Fecal metabolites of female C57BL/6J mice seven days after oral live Chlamydia muridarum versus buffer-gavaged controls

Female C57BL/6J mice were given live Chlamydia muridarum, or the sucrose–phosphate–glutamate (SPG) buffer alone, by intragastric gavage. Oral inoculation with this mouse-adapted chlamydial species is being explored as a way to induce protective immunity against genital infection. Feces collected one week later were profiled by untargeted negative-mode LC-MS/MS.

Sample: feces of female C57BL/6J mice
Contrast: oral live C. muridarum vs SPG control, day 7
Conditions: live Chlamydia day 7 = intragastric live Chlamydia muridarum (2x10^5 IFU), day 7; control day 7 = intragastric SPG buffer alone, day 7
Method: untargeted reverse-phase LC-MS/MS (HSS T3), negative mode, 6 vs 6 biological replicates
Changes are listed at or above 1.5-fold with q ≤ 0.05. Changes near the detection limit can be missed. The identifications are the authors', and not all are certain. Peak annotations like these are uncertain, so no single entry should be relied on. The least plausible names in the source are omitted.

Of 82 compounds compared, 14 were higher and 9 lower in “live Chlamydia day 7” than in “control day 7”.

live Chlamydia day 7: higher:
p-Cresol sulfate: 18x, 6/6 agree; Genistein: 8.9x, 6/6 agree; 12-Ketochenodeoxycholic acid: 6.2x, 6/6 agree; UMP: 3.5x, 6/6 agree; Glucaric acid: 3.4x, 6/6 agree; Thr-Phe: 3.2x, 6/6 agree; Hippuric acid: 2.9x, 5/6 agree; Protocatechuic acid: 2.8x, 6/6 agree; LPE 18:2: 2.8x, 6/6 agree; N-Acetylornithine: 2.5x, 6/6 agree; Glycitein: 2.1x, 6/6 agree.
Ala-Leu: 2x, 6/6 agree; Gluconic acid: 1.8x, 6/6 agree; Thymidine: 1.7x, 6/6 agree.

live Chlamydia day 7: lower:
Glu-Thr: 5.5x, 6/6 agree; Glyceric acid: 3.9x, 6/6 agree; 2-Oxoglutaric acid: 3.8x, 6/6 agree; Ala-Pro: 3.5x, 6/6 agree; Tryptophan: 3.2x, 6/6 agree; Phenylpyruvic acid: 2.7x, 6/6 agree; Succinic acid: 2.6x, 6/6 agree; Arginine: 2.6x, 6/6 agree; N-Acetylglutamic acid: 1.9x, 6/6 agree.

Several compounds that depend on gut bacteria are higher after live inoculation, including p-cresol sulfate, hippuric acid and the soy-derived isoflavones genistein and glycitein. Tryptophan, arginine, succinic acid and 2-oxoglutaric acid are lower. Housing is not described, so cage effects on the fecal metabolome cannot be ruled out.